Positive-mode metabolite profile of abdominal subcutaneous fat from chow-fed C57BL/6J mice

Abdominal subcutaneous adipose tissue was taken from C57BL/6J mice on a normal diet given vehicle injections, the lean reference group in a study of diet-induced obesity. Metabolites were extracted with methanol–water and surveyed by untargeted reverse-phase LC-MS in positive ion mode.

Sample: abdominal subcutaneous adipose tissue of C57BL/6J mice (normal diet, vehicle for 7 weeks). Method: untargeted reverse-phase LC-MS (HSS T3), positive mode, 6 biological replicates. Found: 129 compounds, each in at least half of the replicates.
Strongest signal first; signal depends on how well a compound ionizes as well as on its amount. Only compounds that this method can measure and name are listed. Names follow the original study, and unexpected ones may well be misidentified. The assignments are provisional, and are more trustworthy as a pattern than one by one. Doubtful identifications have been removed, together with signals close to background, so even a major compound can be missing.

- Choline
- Leucine
- Nicotinamide
- Betaine
- Phenylalanine
- CAR 2:0
- Hypoxanthine
- Creatine
- PC 16:0_18:1
- LPC 16:0
- PC 16:0_18:2
- Carnitine
- PC 18:0_18:2
- Spermidine
- Methionine
- LPC 18:0
- Tyrosine
- Proline
- LPC 18:1
- Tryptophan
- Pantothenic acid
- Adenosine
- LPC 18:2
- LPE 18:1
- SM 18:1;O2/18:0
- Lysine
- LPE 18:0
- AMP
- Glutamine
- Glutamic acid
- myo-Inositol
- Arginine
- LPE 16:0
- CAR 4:0
- Glycerophosphocholine
- CAR 16:0
- LPC 20:4
- Threonine
- CAR 18:1
- CAR 3:0
- PC O-34:1
- PE 16:0_18:1
- LPE 18:2
- Spermine
- LPE 22:6
- Gly-Ile
- Phosphocholine
- Ser-Leu
- Guanosine
- Methionine sulfoxide
- Val-Leu
- Histidine
- CAR 5:0
- CAR 18:0
- Glycine
- Gly-Leu
- 2-Aminoadipic acid
- Creatinine
- Ala-Leu
- PC 14:0_16:0
- CAR 14:0
- Cer 18:1;O2/16:0
- CAR 16:1
- PE 18:1_22:4
- Sphinganine
- Uridine
- SM 18:1;O2/18:1
- LPC 22:6
- Phe-Leu
- PC O-38:5
- CAR 18:2
- 3-Hydroxyisovalerylcarnitine
- Putrescine
- CAR 14:1
- PC O-34:2
- Ala-Tyr
- Stachydrine
- Asn-Ile
- Xanthosine
- PE P-16:0_20:4
- LPC 20:3
- CAR 6:0
- N6,N6,N6-Trimethyllysine
- Palmitoylethanolamide
- Anserine
- 5'-Methylthioadenosine
- gamma-Glu-Leu
- Glu-Val
- PC O-38:4
- Ser-Val
- N-Acetylalanine
- Gly-Phe
- Asp-Leu
- Ala-Lys
- Asn-Phe
- Ornithine
- Ala-Phe
- Citrulline
- Glycerol
- PC O-32:1
- Phosphocreatine
- Pro-Val
- Pro-Leu
- Asp-Val
- Cholesterol
- Phe-Ala
- Trimethylamine N-oxide
- Asp-Phe
- Gly-Val
- Asn-Val
- gamma-Glu-Phe
- LPC 15:0
- Tyr-Leu
- Kynurenine
- PE O-18:0_20:4
- Phe-Val
- 3-Hydroxy-3-methylglutaric acid
- CAR 8:0
- Xanthurenic acid
- Asn-Tyr
- Arg-Phe
- CAR 12:1
- Gly-Tyr
- CAR 10:1
- Cer 18:1;O2/18:0
- DG 18:1_18:2
- Asp-Tyr
- Ala-Trp
- Riboflavin

Choline, leucine, nicotinamide and betaine lead the list, with other amino acids, creatine, spermidine and a series of acylcarnitines from acetylcarnitine up to long-chain species that reflect fatty acid and amino acid oxidation. Phosphatidylcholines and lysophosphatidylcholines with 16:0, 18:0, 18:1 and 18:2 chains are the main lipids, and many short dipeptides are also detected.